# Pyroglutamic acid (entries 1 to 221 of 664)

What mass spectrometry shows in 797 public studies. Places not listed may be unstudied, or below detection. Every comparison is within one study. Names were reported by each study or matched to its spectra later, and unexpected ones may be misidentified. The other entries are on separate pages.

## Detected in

- blood serum (Homo sapiens) — 47 studies
- blood plasma (Homo sapiens) — 46 studies
- feces (Mus musculus) — 44 studies
- blood serum (Mus musculus) — 38 studies
- feces (Homo sapiens) — 36 studies
- liver (Mus musculus) — 25 studies
- urine (Homo sapiens) — 15 studies
- blood plasma (Mus musculus) — 13 studies
- blood serum (Rattus norvegicus) — 12 studies
- cecal contents (Mus musculus) — 10 studies
- heart (Mus musculus) — 7 studies
- brain (Mus musculus) — 7 studies
- colon contents (Mus musculus) — 7 studies
- rumen fluid (Bos taurus) — 6 studies
- leaf (Arabidopsis thaliana) — 5 studies
- blood plasma (Rattus norvegicus) — 5 studies
- feces (Rattus norvegicus) — 5 studies
- cultured cells (Staphylococcus aureus) — 5 studies
- blood serum (Sus scrofa) — 5 studies
- blood plasma (Bos taurus) — 4 studies
- milk (Bos taurus) — 4 studies
- cecal contents (Gallus gallus) — 4 studies
- intestinal contents (Mus musculus) — 4 studies
- gastrocnemius muscle (Mus musculus) — 4 studies
- liver (Rattus norvegicus) — 4 studies
- cultured cells (Saccharomyces cerevisiae) — 4 studies
- cultured cells (Salmonella enterica) — 4 studies
- blood serum (Bos taurus) — 3 studies
- larva (Danio rerio) — 3 studies
- head (Drosophila melanogaster) — 3 studies
- AGS cells (Homo sapiens) — 3 studies
- saliva (Homo sapiens) — 3 studies
- cultured cells (Klebsiella pneumoniae) — 3 studies
- cerebral cortex (Mus musculus) — 3 studies
- bone marrow-derived macrophages (Mus musculus) — 3 studies
- colon (Mus musculus) — 3 studies
- kidney (Mus musculus) — 3 studies
- leaf (Nicotiana tabacum) — 3 studies
- longissimus dorsi muscle (Ovis aries) — 3 studies
- blood plasma (Sus scrofa) — 3 studies
- feces (Sus scrofa) — 3 studies
- leaf (Arabidopsis thaliana with Pseudomonas syringae) — 2 studies
- root (Arabidopsis thaliana) — 2 studies
- shoot (Arabidopsis thaliana) — 2 studies
- mycelium (Aspergillus fumigatus) — 2 studies
- feces (Bos taurus) — 2 studies
- leaf (Camellia sinensis) — 2 studies
- cultured cells (Candida glabrata) — 2 studies
- seed (Chenopodium quinoa) — 2 studies
- cultured cells (Chlamydomonas reinhardtii) — 2 studies
- cultured cells (Escherichia coli) — 2 studies
- blood plasma (Gallus gallus) — 2 studies
- blood serum (Gallus gallus) — 2 studies
- HEK293 cells (Homo sapiens) — 2 studies
- seminal plasma (Homo sapiens) — 2 studies
- MDA-MB-231 cells (Homo sapiens) — 2 studies
- colon (Homo sapiens) — 2 studies
- cerebrospinal fluid (Homo sapiens) — 2 studies
- cervicovaginal fluid (Homo sapiens) — 2 studies
- breast milk (Homo sapiens) — 2 studies
- cultured cells (Komagataella phaffii) — 2 studies
- intestinal contents (Larimichthys crocea) — 2 studies
- root (Medicago sativa) — 2 studies
- bone marrow-derived dendritic cells (Mus musculus) — 2 studies
- lung (Mus musculus) — 2 studies
- hippocampus (Mus musculus) — 2 studies
- hematopoietic stem cells (Mus musculus) — 2 studies
- placenta (Mus musculus) — 2 studies
- stomach (Mus musculus) — 2 studies
- tumor-associated macrophages (Mus musculus) — 2 studies
- hepatocellular carcinoma (Mus musculus) — 2 studies
- quadriceps muscle (Mus musculus) — 2 studies
- seed (Oryza sativa) — 2 studies
- grain (Oryza sativa) — 2 studies
- rumen fluid (Ovis aries) — 2 studies
- esophagus (Rattus norvegicus) — 2 studies
- cecal content (Rattus norvegicus) — 2 studies
- kidney (Rattus norvegicus) — 2 studies
- urine (Rattus norvegicus) — 2 studies
- fruit (Solanum lycopersicum) — 2 studies
- tuber (Solanum tuberosum) — 2 studies
- heart (Sus scrofa) — 2 studies
- leaf (Vitis vinifera) — 2 studies
- rhizosphere soil (microbial community) — 2 studies
- cultured cells (Acidithiobacillus ferrooxidans) — 1 study
- mycelium (Acrophialophora levis) — 1 study
- salivary gland (Aedes aegypti) — 1 study
- leaf (Agave americana) — 1 study
- venom (Agkistrodon piscivorus) — 1 study
- skin (Ahaetulla prasina) — 1 study
- cultured cells (Alexandrium pacificum) — 1 study
- leaf (Amaranthus caudatus) — 1 study
- seed (Amaranthus caudatus) — 1 study
- leaf (Amaranthus cruentus) — 1 study
- seed (Amaranthus cruentus) — 1 study
- leaf (Amaranthus hypochondriacus) — 1 study
- seed (Amaranthus hypochondriacus) — 1 study
- skin (Anas platyrhynchos) — 1 study
- feces (Andrias davidianus) — 1 study
- whole body (Anopheles coluzzii with Plasmodium falciparum) — 1 study
- embryo (Anopheles gambiae) — 1 study
- hindgut (Apis mellifera) — 1 study
- leaf (Arabidopsis lyrata) — 1 study
- whole plant (Arabidopsis thaliana) — 1 study
- aerial parts (Arabidopsis thaliana) — 1 study
- seed (Arabidopsis thaliana) — 1 study
- root (Arachis hypogaea) — 1 study
- shoot (Arachis hypogaea) — 1 study
- conidia (Aspergillus nidulans) — 1 study
- fruiting body (Auricularia heimuer) — 1 study
- leaf (Avena sativa) — 1 study
- grain (Avena sativa) — 1 study
- coelomic fluid (Azumapecten farreri) — 1 study
- cultured cells (Bacteria) — 1 study
- taproot (Beta vulgaris) — 1 study
- midgut (Bombyx mori) — 1 study
- whole organism (Bombyx mori) — 1 study
- whole larva (Bombyx mori) — 1 study
- lung (Bos grunniens) — 1 study
- liver (Bos grunniens) — 1 study
- rumen fluid (Bos grunniens) — 1 study
- jejunum (Bos grunniens) — 1 study
- jejunum (Bos grunniens with Escherichia coli) — 1 study
- jejunum (Bos grunniens with Escherichia coli with Pediococcus pentosaceus) — 1 study
- liver (Bos taurus) — 1 study
- rumen epithelium (Bos taurus) — 1 study
- jejunal contents (Bos taurus) — 1 study
- rectal contents (Bos taurus) — 1 study
- colostrum (Bos taurus) — 1 study
- kefir (Bos taurus) — 1 study
- urine (Bos taurus) — 1 study
- mammary gland (Bos taurus) — 1 study
- mammary epithelial cells (Bos taurus) — 1 study
- venom (Bothrops moojeni) — 1 study
- mesophyll cells (Brassica napus) — 1 study
- guard cells (Brassica napus) — 1 study
- shoot (Brassica napus) — 1 study
- leaf (Brassica rapa) — 1 study
- cultured cells (Candida albicans) — 1 study
- blood plasma (Canis lupus familiaris) — 1 study
- ovary (Canis lupus familiaris) — 1 study
- blood serum (Canis lupus familiaris) — 1 study
- cerebrospinal fluid (Canis lupus familiaris) — 1 study
- semen (Capra hircus) — 1 study
- skin (Capra hircus) — 1 study
- rumen fluid (Capra hircus) — 1 study
- rectal contents (Capra hircus) — 1 study
- feces (Capra hircus) — 1 study
- ovary (Capra hircus) — 1 study
- uterus (Capra hircus) — 1 study
- shoot apical meristem (Carica papaya) — 1 study
- feces (Cervus elaphus) — 1 study
- antler tip mesenchyme (Cervus nippon) — 1 study
- seed (Chenopodium album) — 1 study
- seed (Chenopodium formosanum) — 1 study
- leaf (Chimonobambusa quadrangularis) — 1 study
- cultured cells (Chlorella sp.) — 1 study
- cultured cells (Chromochloris zofingiensis) — 1 study
- plant-based burger (Cicer arietinum with Beta vulgaris with Daucus carota with Allium cepa with Allium sativum with Avena sativa with Manihot esculenta) — 1 study
- fruit pith (Citrus reticulata) — 1 study
- cultured cells (Comamonas testosteroni) — 1 study
- sperm (Crassostrea gigas) — 1 study
- oocytes (Crassostrea gigas) — 1 study
- venom (Crotalus durissus) — 1 study
- venom (Crotalus viridis) — 1 study
- needle (Cryptomeria fortunei) — 1 study
- leaf (Cucumis sativus) — 1 study
- hypocotyl (Cucurbita moschata) — 1 study
- root (Cucurbita pepo) — 1 study
- hindgut (Cyprinus carpio) — 1 study
- hindgut (Cyprinus carpio with Aeromonas hydrophila) — 1 study
- mycelium (Cytospora chrysosperma) — 1 study
- venom (Daboia siamensis) — 1 study
- xylem (Dalbergia odorifera) — 1 study
- larva (Danio rerio with Streptococcus pneumoniae) — 1 study
- mycelium (Diaporthe nobilis with Bacillus velezensis) — 1 study
- tuber (Dioscorea polystachya) — 1 study
- bulbil (Dioscorea polystachya) — 1 study
- carcass (Drosophila melanogaster) — 1 study
- whole body (Drosophila melanogaster) — 1 study
- hemolymph (Drosophila melanogaster) — 1 study
- muscle (Drosophila melanogaster) — 1 study
- gut (Eisenia fetida) — 1 study
- brain (Eleutheronema tetradactylum) — 1 study
- blood plasma (Equus caballus) — 1 study
- floral nectar (Eriobotrya japonica) — 1 study
- honey (Eriobotrya japonica) — 1 study
- hepatopancreas (Eriocheir sinensis) — 1 study
- feces (Felis catus) — 1 study
- root (Fragaria x ananassa) — 1 study
- fruit (Fragaria x ananassa) — 1 study
- fruit (Fragaria × ananassa) — 1 study
- mycelium (Fusarium oxysporum) — 1 study
- lung (Gallus gallus) — 1 study
- lung (Gallus gallus with Avian orthoavulavirus 1) — 1 study
- blood plasma (Gallus gallus with Mycoplasma synoviae) — 1 study
- cecum (Gallus gallus) — 1 study
- feces (Gallus gallus) — 1 study
- liver (Gallus gallus) — 1 study
- subcutaneous adipose tissue (Gallus gallus domesticus) — 1 study
- fruit peel (Garcinia mangostana) — 1 study
- fruit flesh (Garcinia mangostana) — 1 study
- leaf (Ginkgo biloba) — 1 study
- mycelium (Glomerella cingulata) — 1 study
- hemolymph (Glossina morsitans morsitans) — 1 study
- hypocotyl (Glycine max with Rhizoctonia solani) — 1 study
- tempeh (Glycine max with Rhizopus sp.) — 1 study
- leaf (Glycine soja) — 1 study
- cultured cells (Hannaella zeae) — 1 study
- peripheral blood mononuclear cells (Homo sapiens) — 1 study
- liver (Homo sapiens) — 1 study
- iPSC-derived cardiomyocytes (Homo sapiens) — 1 study
- HONE-1 cells (Homo sapiens) — 1 study
- HL-60 cells (Homo sapiens) — 1 study
- T47D cells (Homo sapiens) — 1 study
- HCCLM3 cells (Homo sapiens) — 1 study
- colorectal tumor (Homo sapiens) — 1 study
- carotid atherosclerotic plaque (Homo sapiens) — 1 study
- NCI-H2452 cells (Homo sapiens) — 1 study
- bronchoalveolar lavage fluid (Homo sapiens with Mycoplasma pneumoniae) — 1 study
- vaginal secretion (Homo sapiens) — 1 study